**Jejunal bile acids in PEDV-infected neonatal piglets with or without oral Limosilactobacillus vaginalis strain 244**

Neonatal piglets infected with porcine epidemic diarrhea virus were compared with piglets that received live Limosilactobacillus vaginalis strain 244 orally, and bile acids in jejunal contents were measured by targeted LC-MS/MS. Bacterial bile salt hydrolases remove glycine or taurine from conjugated bile acids. Other gut bacteria further convert primary bile acids such as hyocholic and chenodeoxycholic acid into secondary forms like hyodeoxycholic, ursodeoxycholic and lithocholic acid.

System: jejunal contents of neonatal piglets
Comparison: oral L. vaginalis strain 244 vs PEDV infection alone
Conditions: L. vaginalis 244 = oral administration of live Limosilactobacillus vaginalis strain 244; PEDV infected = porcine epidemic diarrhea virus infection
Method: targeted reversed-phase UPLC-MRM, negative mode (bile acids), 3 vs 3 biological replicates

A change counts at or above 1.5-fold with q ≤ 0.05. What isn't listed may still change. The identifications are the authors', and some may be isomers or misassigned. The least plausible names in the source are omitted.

Of 19 compounds compared, 13 were higher and 3 lower in “L. vaginalis 244” than in “PEDV infected”.

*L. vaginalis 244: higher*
Hyodeoxycholic acid: 140×, 3/3 agree; Lithocholic acid: 66×, 3/3 agree; Glycoursodeoxycholic acid: 47×, 3/3 agree; Glycohyodeoxycholic acid: 42×, 3/3 agree; Ursodeoxycholic acid: 42×, 3/3 agree; 7-Ketolithocholic acid: 36×, 3/3 agree; 6-Ketolithocholic acid: 20×, 3/3 agree; Deoxycholic acid: 6×, 3/3 agree; Taurochenodeoxycholic acid: 4.4×, 3/3 agree; Chenodeoxycholic acid: 3.3×, 3/3 agree; Hyocholic acid: 3×, 3/3 agree; Tauroursodeoxycholic acid: 1.9×, 3/3 agree.

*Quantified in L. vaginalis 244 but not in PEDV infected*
Taurohyodeoxycholic acid: 3/3 replicates.

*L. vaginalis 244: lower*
Glycocholic acid: 39×, 3/3 agree; Cholic acid: 3.8×, 3/3 agree; Glycochenodeoxycholic acid: 1.5×, 3/3 agree.

Among the largest rises are microbially modified bile acids: hyodeoxycholic, lithocholic and ursodeoxycholic acid, plus 7- and 6-ketolithocholic acid. Glycocholic and cholic acid fall. Glycine conjugates of hyodeoxycholic and ursodeoxycholic acid also rise, so the shift is broader than deconjugation alone, and it likely reflects a wider change in gut microbial activity in treated piglets rather than the strain's enzymes only.